delta-CEHC glucuronide

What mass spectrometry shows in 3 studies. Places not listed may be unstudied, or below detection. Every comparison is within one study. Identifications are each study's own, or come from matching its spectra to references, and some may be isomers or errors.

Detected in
urine (Homo sapiens)	2 studies
blood plasma (Homo sapiens)	1 study

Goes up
urine (spot and 24-h) of adults in an inpatient feeding trial; ultra-processed diet vs unprocessed diet (2 weeks each, crossover): 2.3-fold (n=20)